Alliin

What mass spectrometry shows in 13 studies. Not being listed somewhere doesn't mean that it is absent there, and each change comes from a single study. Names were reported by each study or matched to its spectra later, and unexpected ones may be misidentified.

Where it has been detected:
blood plasma (Homo sapiens): 7 studies
blood serum (Homo sapiens): 4 studies
urine (Homo sapiens): 3 studies

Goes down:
human EDTA blood plasma from adults in HLA-identical sibling stem cell transplant pairs | transplant recipients at acute GVHD onset vs healthy sibling donors | 2.4x (n=26)